**Mouse liver metabolites across control, carbon tetrachloride injury and Malus hupehensis leaf extract pretreatment (HILIC positive-ion LC-MS)**

Male C57BL/6J mice received saline or Malus hupehensis leaf extract (1.68 g/kg) by daily gavage for ten days. They were then injected with olive oil alone or with carbon tetrachloride in olive oil. Carbon tetrachloride causes acute centrilobular liver necrosis through radicals generated by cytochrome P450 2E1. The leaves are a traditional Chinese medicinal tea rich in phlorizin and phloretin.

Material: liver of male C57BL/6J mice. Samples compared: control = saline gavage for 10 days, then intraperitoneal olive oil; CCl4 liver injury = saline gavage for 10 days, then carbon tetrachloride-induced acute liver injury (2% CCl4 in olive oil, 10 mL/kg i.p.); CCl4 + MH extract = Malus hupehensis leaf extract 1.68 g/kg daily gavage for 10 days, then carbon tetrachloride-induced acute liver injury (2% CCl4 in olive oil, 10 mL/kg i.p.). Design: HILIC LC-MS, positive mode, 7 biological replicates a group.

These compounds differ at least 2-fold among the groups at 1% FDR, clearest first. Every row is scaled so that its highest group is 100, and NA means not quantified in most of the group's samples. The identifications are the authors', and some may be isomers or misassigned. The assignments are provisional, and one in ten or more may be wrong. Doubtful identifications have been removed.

| compound | control | CCl4 liver injury | CCl4 + MH extract |
| --- | --- | --- | --- |
| Histidine | 13 | 55 | 100 |
| EPA | 100 | 16 | 20 |
| 5-Aminovaleric acid betaine | 100 | 65 | 30 |
| 2-Aminoadipic acid | 44 | 100 | 43 |
| CDP-choline | 83 | 39 | 100 |
| Kynurenine | 100 | 66 | 39 |
| Ile-His | 35 | 51 | 100 |
| Ergothioneine | 40 | 100 | 74 |
| Trimethylamine N-oxide | 25 | 100 | 43 |
| Leu-Gln | 44 | 46 | 100 |
| SM 18:1;O2/18:0 | 39 | 100 | 64 |
| Threonine | 100 | 49 | 68 |

Eicosapentaenoic acid is highest in control livers and much lower in both injured groups. Histidine is lowest in controls and highest with the extract. Kynurenine and 5-aminovaleric acid betaine decline stepwise from control through injury to extract pretreatment.